Untargeted metabolites in blood plasma of hospital patients who tested negative for COVID-19 in Mumbai, India

Leftover plasma from routine tests at an infectious-disease hospital in Mumbai was collected from patients whose RT-PCR test for SARS-CoV-2 was negative. They serve as the comparison group for infected patients in a wider study. The plasma was heat- and ethanol-inactivated for biosafety, then extracted with methanol and profiled by reverse-phase liquid chromatography with high-resolution mass spectrometry in positive ionization mode.

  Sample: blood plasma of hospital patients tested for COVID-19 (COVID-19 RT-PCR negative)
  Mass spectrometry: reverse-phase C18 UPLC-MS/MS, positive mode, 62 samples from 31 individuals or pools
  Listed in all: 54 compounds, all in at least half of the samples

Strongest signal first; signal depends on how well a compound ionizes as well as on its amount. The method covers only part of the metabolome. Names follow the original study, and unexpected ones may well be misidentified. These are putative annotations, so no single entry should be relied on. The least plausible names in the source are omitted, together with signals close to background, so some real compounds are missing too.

  LPC 16:0
  LPC 18:2
  LPC 18:1
  LPC 20:4
  Carnitine [found in 58 of 62]
  Valine [found in 60 of 62]
  Tryptophan [found in 35 of 62]
  CAR 2:0
  LPC 16:1
  Proline [found in 46 of 62]
  Glycochenodeoxycholic acid [found in 58 of 62]
  LPE 18:2
  LPE 16:0
  Creatinine [found in 60 of 62]
  Stachydrine [found in 48 of 62]
  Choline
  LPE 18:1
  Caffeine [found in 48 of 62]
  LPC P-16:0 [found in 60 of 62]
  CAR 18:2 [found in 61 of 62]
  LPE 22:6
  Creatine [found in 41 of 62]
  CAR 10:1 [found in 56 of 62]
  CAR 3:0 [found in 38 of 62]
  Uric acid [found in 37 of 62]
  CAR 16:0
  LPC 22:5 [found in 49 of 62]
  Arachidonic acid [found in 54 of 62]
  Phenylacetylglutamine [found in 49 of 62]
  Pro-Leu [found in 43 of 62]
  CAR 10:0
  Glycocholic acid [found in 45 of 62]
  Pyroglutamic acid [found in 34 of 62]
  Cortisol [found in 47 of 62]
  Indole-3-acetic acid [found in 60 of 62]
  Arginine [found in 56 of 62]
  CAR 8:0 [found in 60 of 62]
  Hydroxyproline [found in 33 of 62]
  Hippuric acid [found in 46 of 62]
  Indolelactic acid
  CAR 5:0 [found in 53 of 62]
  Glycerophosphocholine [found in 45 of 62]
  gamma-Glu-Leu [found in 60 of 62]
  CAR 12:0 [found in 50 of 62]
  Histidine [found in 46 of 62]
  Dimethylarginine [found in 46 of 62]
  CAR 14:1 [found in 51 of 62]
  Bilirubin [found in 50 of 62]
  CAR 14:2 [found in 40 of 62]
  CAR 18:0 [found in 52 of 62]
  CAR 6:0 [found in 48 of 62]
  CAR 12:1 [found in 32 of 62]
  CAR 14:0 [found in 39 of 62]
  Citrulline [found in 34 of 62]

Lysophosphatidylcholines lead the list, with LPC 16:0 well ahead of the 18:2, 18:1 and 20:4 species; these lipids ionize strongly in positive mode, so signal rank is not the same as concentration. A long series of acylcarnitines, from acetylcarnitine to long-chain species, accompanies free carnitine, alongside amino acids, creatinine, conjugated bile acids, cortisol and bilirubin. Caffeine, stachydrine and hippuric acid largely reflect diet and gut microbes.